## Metabolites in culture supernatants of Gardnerella vaginalis co-cultured with Lactobacillus crispatus versus Gardnerella vaginalis alone

Lactobacillus crispatus is the typical dominant species of a healthy vaginal microbiota, while Gardnerella vaginalis is a key organism in bacterial vaginosis. The two were grown together in culture medium and compared with G. vaginalis grown alone. Cell-free supernatants were profiled by untargeted reversed-phase LC-MS in positive ion mode, after subtraction of the signal from uninoculated medium.

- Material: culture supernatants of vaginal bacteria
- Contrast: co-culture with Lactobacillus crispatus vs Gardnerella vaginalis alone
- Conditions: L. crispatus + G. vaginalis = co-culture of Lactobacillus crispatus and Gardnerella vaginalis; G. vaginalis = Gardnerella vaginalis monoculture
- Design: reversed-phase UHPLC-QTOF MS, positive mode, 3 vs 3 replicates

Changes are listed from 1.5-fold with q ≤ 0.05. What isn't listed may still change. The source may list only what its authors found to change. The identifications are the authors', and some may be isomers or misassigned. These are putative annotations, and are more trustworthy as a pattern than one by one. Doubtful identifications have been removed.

Of 13 compounds compared, 11 were higher and none lower in “L. crispatus + G. vaginalis” than in “G. vaginalis”.

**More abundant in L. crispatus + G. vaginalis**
Ala-Pro: 6.2x, 3/3 agree; Cyclo(Phe-Pro): 5.4x, 3/3 agree; Lys-Pro: 5.3x, 3/3 agree; Phe-Pro: 4.8x, 3/3 agree; Val-Pro: 4.4x, 3/3 agree; Met-Pro: 3.6x, 3/3 agree; Gly-Pro: 3.4x, 3/3 agree; His-Pro: 3x, 3/3 agree; Tyr-Pro: 2.9x, 3/3 agree; Asp-Pro: 2.9x, 3/3 agree; 1,2,3,4-Tetrahydro-beta-carboline-3-carboxylic acid: 1.7x, 3/3 agree.

Nearly every compound that rose is a dipeptide ending in proline, together with the cyclic dipeptide cyclo(Phe-Pro). This pattern points to breakdown of medium peptides. L. crispatus grown on its own gives a similar profile, so the difference largely reflects what the lactobacillus releases rather than a specific interaction with Gardnerella.